# Glu-His

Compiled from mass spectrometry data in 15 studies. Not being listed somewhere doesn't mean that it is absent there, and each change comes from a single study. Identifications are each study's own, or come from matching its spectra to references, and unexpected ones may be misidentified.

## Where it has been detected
  cecal contents (Gallus gallus); 2 studies
  blood serum (Mus musculus); 2 studies
  intestinal contents (Acrossocheilus fasciatus); 1 study
  salivary gland (Aedes aegypti); 1 study
  liver (Aquarana catesbeiana); 1 study
  seed (Glycine max); 1 study
  cultured cells (Komagataella phaffii); 1 study
  heart (Mus musculus); 1 study
  intestinal contents (Mus musculus); 1 study
  intestinal contents (Mus musculus with Escherichia coli); 1 study
  cultured cells (Saccharomyces cerevisiae); 1 study
  intestine (Seriola dumerili); 1 study

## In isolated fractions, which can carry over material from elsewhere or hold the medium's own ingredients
  cultured cells, culture medium (Enterococcus faecium); 1 study

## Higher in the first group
  Sphingomonas paucimobilis-conditioned vs uninoculated LB medium [LB broth culture supernatant for Sphingomonas paucimobilis]: 4.7-fold (n=3)